Leaf versus fine-root metabolites of field scabious (Knautia arvensis) from a grassland biodiversity experiment

Field scabious is a perennial herb of the honeysuckle family (Caprifoliaceae). It was harvested at peak biomass in a grassland biodiversity experiment near Jena, Germany, with plots ranging from one to sixty sown species. Leaves and washed fine roots from the same plants were extracted in aqueous methanol and profiled by reversed-phase LC-MS in positive mode, with all plots combined. Annotations are software predictions from fragmentation spectra and are tentative.

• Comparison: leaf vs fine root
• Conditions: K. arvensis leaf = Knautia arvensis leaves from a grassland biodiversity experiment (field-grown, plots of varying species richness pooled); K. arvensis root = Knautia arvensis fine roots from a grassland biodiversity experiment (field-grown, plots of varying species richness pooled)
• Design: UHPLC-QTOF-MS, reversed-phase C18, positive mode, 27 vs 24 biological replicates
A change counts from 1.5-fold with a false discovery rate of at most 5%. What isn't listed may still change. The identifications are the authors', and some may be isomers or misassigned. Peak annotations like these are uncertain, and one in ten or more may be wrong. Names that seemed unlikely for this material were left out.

Of 57 compounds tested, 10 were higher and 7 lower in “K. arvensis leaf” than in “K. arvensis root”.

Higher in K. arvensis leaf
molecule,fold
Tiliroside,230x
Quinic acid,29x
Gallic acid,8.2x
Tyrosine,7.5x
Roseoside,5.8x
Sinapoyl glucoside,4.7x
LPE 18:3,2.4x
LPC 16:0,2.3x
gamma-Glu-Val,2.1x
13-HOTrE,1.8x

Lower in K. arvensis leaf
compound,fold
3-O-Feruloylquinic acid,14x
Kaempferol 3-O-rutinoside,11x
Glutamine,7.7x
Vanillic acid,3.6x
Adenine,2.9x
Vanillin,2.9x
LPE 16:0,1.6x

The acylated flavonol glycoside tiliroside is strongly leaf-biased (about 226-fold), with quinic acid also much higher in leaves. Fine roots hold more 3-O-feruloylquinic acid, kaempferol 3-O-rutinoside and glutamine. Roots were washed out of soil cores.